Metabolites of the rat hippocampus, positive-ion LC-MS

Hippocampi from healthy male Sprague-Dawley rats were extracted and analysed by untargeted reverse-phase liquid chromatography-mass spectrometry in positive ion mode. These animals were the controls, without artery occlusion, in a study of experimental stroke.

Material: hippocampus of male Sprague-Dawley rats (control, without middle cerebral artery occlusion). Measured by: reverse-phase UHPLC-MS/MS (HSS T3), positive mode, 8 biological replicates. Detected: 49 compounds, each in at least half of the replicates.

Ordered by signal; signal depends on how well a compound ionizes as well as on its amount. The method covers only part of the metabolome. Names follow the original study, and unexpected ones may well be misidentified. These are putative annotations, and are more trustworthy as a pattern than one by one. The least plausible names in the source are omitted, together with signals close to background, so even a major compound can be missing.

Name	Detected in
PC 16:0_20:4	8/8
LPC 16:0	8/8
LPC 18:0	8/8
PC 18:0_18:1	8/8
Creatine	8/8
LPC 18:1	8/8
SM 18:0;O2/18:1	8/8
LPC 20:4	8/8
SM 18:1;O2/18:1	8/8
CAR 16:0	8/8
GalCer 18:1;O2/24:1	8/8
Hypoxanthine	8/8
PC 18:1_18:1	8/8
Sphingosine	8/8
Carnitine	8/8
Proline	8/8
N-Acetylaspartylglutamic acid	8/8
Glutamic acid	8/8
Arginine	8/8
Cer 18:1;O2/18:0	8/8
GABA	8/8
Cer 18:1;O2/16:0	7/8
Pantothenic acid	8/8
Arachidonic acid	8/8
N-Acetylaspartic acid	8/8
CAR 2:0	8/8
Adenosine	8/8
Cytidine	8/8
LPC 16:1	8/8
Docosahexaenoic acid	8/8
LPC 22:4	8/8
Histidine	8/8
Inosine	8/8
Uracil	8/8
5'-Methylthioadenosine	8/8
LPC P-18:1	8/8
Threonine	8/8
LPC O-18:0	8/8
LPC 22:5	8/8
1-Methylguanosine	8/8
LPC 15:0	8/8
Taurine	8/8
Deoxyinosine	8/8
N6,N6,N6-Trimethyllysine	8/8
LPC 17:0	8/8
CAR 12:0	8/8
1-Methyladenosine	8/8
Ornithine	8/8
CAR 4:0	8/8

Phosphatidylcholines, lysophosphatidylcholines and sphingomyelins dominate the signal, together with creatine. Neural markers appear further down: N-acetylaspartate, N-acetylaspartylglutamate, GABA and glutamate. A very-long-chain galactosylceramide of the kind found in myelin is also among the stronger signals.